Oleoyl ethanolamide

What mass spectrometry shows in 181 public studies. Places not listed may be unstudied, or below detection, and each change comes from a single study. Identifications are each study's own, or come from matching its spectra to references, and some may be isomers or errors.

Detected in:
  feces (Mus musculus); 18 studies
  blood serum (Homo sapiens); 15 studies
  blood plasma (Homo sapiens); 15 studies
  blood serum (Mus musculus); 14 studies
  feces (Homo sapiens); 13 studies
  brain (Mus musculus); 7 studies
  liver (Mus musculus); 5 studies
  cecal contents (Mus musculus); 5 studies
  blood serum (Rattus norvegicus); 5 studies
  intestinal contents (Mus musculus); 4 studies
  colon contents (Mus musculus); 4 studies
  blood plasma (Mus musculus); 4 studies
  hippocampus (Mus musculus); 3 studies
  feces (Bos taurus); 2 studies
  cecal contents (Gallus gallus); 2 studies
  lung (Mus musculus); 2 studies
  colon (Mus musculus); 2 studies
  gastrocnemius muscle (Mus musculus); 2 studies
  quadriceps muscle (Mus musculus); 2 studies
  heart (Mus musculus); 2 studies
  grain (Oryza sativa); 2 studies
  cecal contents (Rattus norvegicus); 2 studies
  liver (Rattus norvegicus); 2 studies
  feces (Rattus norvegicus); 2 studies
  blood serum (Sus scrofa); 2 studies
  leaf (Amaranthus caudatus); 1 study
  seed (Amaranthus caudatus); 1 study
  leaf (Amaranthus cruentus); 1 study
  seed (Amaranthus cruentus); 1 study
  leaf (Amaranthus hypochondriacus); 1 study
  seed (Amaranthus hypochondriacus); 1 study
  lung (Bos grunniens); 1 study
  jejunum (Bos grunniens); 1 study
  jejunum (Bos grunniens with Escherichia coli); 1 study
  jejunum (Bos grunniens with Escherichia coli with Pediococcus pentosaceus); 1 study
  blood plasma (Bos taurus); 1 study
  rectal contents (Bos taurus); 1 study
  liver (Capra hircus); 1 study
  rectal contents (Capra hircus); 1 study
  ovary (Capra hircus); 1 study
  feces (Cervus elaphus); 1 study
  head (Drosophila melanogaster); 1 study
  whole body (Drosophila melanogaster); 1 study
  brain (Eleutheronema tetradactylum); 1 study
  feces (Felis catus); 1 study
  subcutaneous adipose tissue (Gallus gallus domesticus); 1 study
  HEK293 cells (Homo sapiens); 1 study
  myometrium (Homo sapiens); 1 study
  colorectal tumor (Homo sapiens); 1 study
  HCT116 cells (Homo sapiens); 1 study
  colostrum (Homo sapiens); 1 study
  diabetic foot ulcer (Homo sapiens with Staphylococcus aureus); 1 study
  saliva (Homo sapiens); 1 study
  adipose tissue (Homo sapiens); 1 study
  biliary organoids (Homo sapiens); 1 study
  gastric cancer cell lines (Homo sapiens); 1 study
  Ramos cells (Homo sapiens); 1 study
  PC-3M cells (Homo sapiens); 1 study
  skin (Homo sapiens); 1 study
  patient-derived xenograft tumor (Homo sapiens with Mus musculus); 1 study
  breast tumor (Homo sapiens); 1 study
  meconium (Homo sapiens); 1 study
  MCF-7 cells (Homo sapiens); 1 study
  MDA-MB-231 cells (Homo sapiens); 1 study
  glioblastoma xenograft (Homo sapiens with Mus musculus); 1 study
  pancreas (Homo sapiens); 1 study
  Panc 10.05 cells (Homo sapiens); 1 study
  ISE6 cells (Ixodes scapularis); 1 study
  ISE6 cells (Ixodes scapularis with Anaplasma phagocytophilum); 1 study
  ISE6 cells (Ixodes scapularis with Borrelia burgdorferi); 1 study
  ISE6 cells (Ixodes scapularis with Rickettsia buchneri); 1 study
  colon (Macaca fascicularis); 1 study
  seed (Medicago truncatula); 1 study
  enthesis interstitial fluid (Mus musculus); 1 study
  MPC-5 cells (Mus musculus); 1 study
  heart left ventricle (Mus musculus); 1 study
  hepatocellular carcinoma (Mus musculus); 1 study
  frontal lobe (Mus musculus); 1 study
  MSIE cells (Mus musculus); 1 study
  intestine (Mus musculus); 1 study
  colonic contents (Mus musculus); 1 study
  gut contents (Mus musculus); 1 study
  intestinal contents (Mus musculus with Escherichia coli); 1 study
  kidney (Mus musculus); 1 study
  lens fiber cells (Mus musculus); 1 study
  epididymal white adipose tissue (Mus musculus); 1 study
  skeletal muscle (Mus musculus); 1 study
  visceral white adipose tissue (Mus musculus); 1 study
  prostate (Mus musculus); 1 study
  placenta (Mus musculus); 1 study
  fetal serum (Mus musculus); 1 study
  cerebral cortex (Mus musculus); 1 study
  embryonic fibroblasts (Mus musculus); 1 study
  striatum (Mus musculus); 1 study
  blood plasma (Rattus norvegicus); 1 study
  brain (Rattus norvegicus); 1 study
  jejunum (Sus scrofa); 1 study
  heart (Sus scrofa); 1 study
  ileum (Sus scrofa); 1 study
  facial skin (microbial community with Mus musculus); 1 study

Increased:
  EDTA blood plasma of adults; acute GvHD onset vs no GvHD, both after allogeneic stem cell transplant: 1.7-fold (n=12)
  EDTA blood plasma of adults; transplant recipients at acute GvHD onset vs healthy sibling donors: 1.8-fold (n=12)
  blood plasma of multiparous Holstein dairy cows; day of calving vs 21 days prepartum: 2-fold (n=22)
  brain of rats; middle cerebral artery occlusion stroke vs sham surgery: 29-fold (n=6)
  brain tissue (cortex, hippocampus and thalamus) of male C57BL/6J mice; stroke ipsilateral vs sham, 1 day: 2.1-fold (n=6)
  feces of mice; non-absorbable antibiotics vs saline, both after total lung irradiation: 1.8-fold (n=6)
  left ventricular myocardium of male C57BL/6J mice; myocardial ischemia-reperfusion (infarct border zone) vs sham: 3.3-fold (n=8)
  human Hep-G2 hepatoblastoma cells; phenanthrene-9,10-dione (2 h) vs DMSO vehicle: 1.6-fold (n=4)
  human Hep-G2 hepatoblastoma cells; FCCP (2 h) vs DMSO vehicle: 1.5-fold (n=4)
  jejunal contents of 21-day-old Bamei suckling piglets; early supplementary milk replacer vs sow's milk only: 2.1-fold (n=17)
  dorsolateral prostate lobes of 24-week-old FVB mice; Hi-MYC vs wild type, both on control diet: 2.6-fold (n=6)
  dorsolateral prostate lobes of 24-week-old FVB mice; Hi-MYC vs wild type, both on high-fat diet: 3-fold (n=6)
  mature grains of Amaranthus caudatus; cultivar Emerald Tassels vs Coral Fountain: 1.5-fold (n=3)
  skin biopsies from the lower leg of older human adults; acute wound edge day 7 vs unwounded skin: 3.8-fold (n=13)
  skin biopsies from the lower leg of older human adults; acute wound edge day 7 vs day 1: 7.4-fold (n=13)

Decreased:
  serum of male ApoE-/- mice fed a high-choline diet; nano-functionalized LGG (PDMF@LGG) vs saline, on high-choline diet: 3.4-fold (n=3)
  colonic contents of male C57BL/6J mice; non-fermented celery juice (4 weeks) vs untreated, both diabetic: 1.8-fold (n=7)
  feces of mice; cefoperazone in drinking water vs clean water: 2.1-fold (n=5)
  feces of female C57BL/6J mice; antibiotic treatment vs untreated: 2.6-fold (n=8)
  leaves of 2-month-old greenhouse-grown Amaranthus caudatus plants; cultivar Emerald Tassels vs Coral Fountain: 1.7-fold (n=3)
  leaves of 2-month-old greenhouse-grown Amaranthus cruentus plants; cultivar Hopi Red Dye vs Golden Giant: 1.7-fold (n=3)
  skin biopsies from the lower leg of older human adults; acute wound edge day 1 vs unwounded skin: 2-fold (n=13)
  bodies (thorax and abdomen) of adult male Drosophila melanogaster (w1118CS); refed with glucose (1 h) vs fasted, on control diet: 1.9-fold (n=5)
  bodies (thorax and abdomen) of adult male Drosophila melanogaster (w1118CS); high sugar diet (7 days) vs control diet, both fasted: 2-fold (n=5)